== Serum lipids detected by negative-mode LC-MS in Korean adults with obesity before and after bariatric surgery ==

Serum was collected from Korean adults with obesity before and four weeks after laparoscopic sleeve gastrectomy or Roux-en-Y gastric bypass. Sleeve gastrectomy removes most of the stomach and leaves a narrow tube. Gastric bypass creates a small gastric pouch joined to the jejunum, so food skips the rest of the stomach, the duodenum and the upper jejunum. Lipids were extracted with chloroform and methanol and analysed by reverse-phase liquid chromatography–mass spectrometry in negative ion mode.

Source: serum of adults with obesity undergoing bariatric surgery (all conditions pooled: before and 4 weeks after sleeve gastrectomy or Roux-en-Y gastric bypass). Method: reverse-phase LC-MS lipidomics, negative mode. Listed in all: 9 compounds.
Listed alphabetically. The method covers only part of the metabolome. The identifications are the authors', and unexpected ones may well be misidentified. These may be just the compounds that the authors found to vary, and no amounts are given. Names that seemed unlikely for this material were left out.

Arachidonic acid
FA 20:1
LPE 18:0
Oleic acid
Palmitic acid
PE 34:2
PE 36:2
PE 38:4
PI 38:3

Only compounds that the study chose to name appear here, and the study identified mainly features that differed around surgery, so this is not an inventory of serum lipids. The list holds common free fatty acids (palmitic, oleic and arachidonic acids) together with phosphatidylethanolamines, a lysophosphatidylethanolamine and a phosphatidylinositol.